**Metabolites in medium from human End1/E6E7 endocervical cells cocultured with Gardnerella vaginalis**

Endocervical End1/E6E7 cells, immortalized with HPV16 E6/E7, were cocultured for 24 hours with live Gardnerella vaginalis (about 10^7 colony-forming units per well) in antibiotic-free keratinocyte serum-free medium. G. vaginalis is a hallmark anaerobe of bacterial vaginosis that triggers inflammation and barrier breakdown in cervicovaginal epithelium. Because host cells and bacteria share the medium, each detected compound may come from either.

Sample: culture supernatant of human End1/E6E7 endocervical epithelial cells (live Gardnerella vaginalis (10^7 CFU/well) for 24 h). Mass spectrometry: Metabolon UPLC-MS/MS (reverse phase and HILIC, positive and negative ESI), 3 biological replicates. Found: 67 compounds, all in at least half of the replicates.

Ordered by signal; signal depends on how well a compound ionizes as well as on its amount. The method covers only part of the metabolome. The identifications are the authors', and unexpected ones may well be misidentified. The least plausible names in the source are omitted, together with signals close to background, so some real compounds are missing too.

Lactic acid; Ornithine; Glycerophosphocholine; Ketoleucine; Malic acid; N-Acetylglutamic acid; Cysteine-glutathione disulfide; 3-Methyl-2-oxobutanoic acid; Glycerophosphoethanolamine.
3-Hydroxyisovaleric acid; 5'-Methylthioadenosine; ADMA or SDMA; Orotic acid; N-Acetylaspartic acid; Spermidine; 2-Hydroxy-3-methylbutyric acid; N1-Acetylspermidine; Fumaric acid.
Citric acid; Cytidine; Imidazoleacetic acid; Hypoxanthine; Glycerophosphoserine (tentative); Butyric acid or Isobutyric acid; Guanine; 3-Hydroxyisobutyric acid; 2-Hydroxyisocaproic acid.
N-Acetylalanine; 3-Hydroxy-3-methylglutaric acid; Thymine; NAD+; 3-Hydroxybutyric acid; 3-Methyl-2-oxovaleric acid; Phosphoenolpyruvic acid; Dihydroorotic acid; N6,N6,N6-Trimethyllysine.
N-Lactoylleucine; Isovaleric acid; Glycerophosphoinositol (tentative); beta-Citrylglutamic acid; Guanosine; Glycerophosphoglycerol; 1-Methyladenine; N-Lactoylvaline; N-Formylmethionine.
Galactonic acid; Guanidoacetic acid; Pseudouridine; Argininosuccinic acid; CAR 4:0;OH; Pyridoxamine; Deoxycytidine; 4-Hydroxyphenylpyruvic acid; 3'-AMP.
Cholesterol; 3'-GMP; Phosphocreatine; GMP; NMN; MG 18:1; Inosine; Urea; Nicotinamide riboside.
N-Lactoyl-phenylalanine; 4-Hydroxyphenyllactic acid; 2'-O-Methyluridine; 2-Hydroxy-3-methylpentanoic acid.

Glycerophosphocholine ranks third, and glycerophosphoethanolamine, glycerophosphoserine and glycerophosphoinositol are also present; these water-soluble head-group products arise when phospholipids are broken down. Spermidine and N1-acetylspermidine are detected, as are NAD+, hypoxanthine and several nucleotides, which may leak from damaged cells.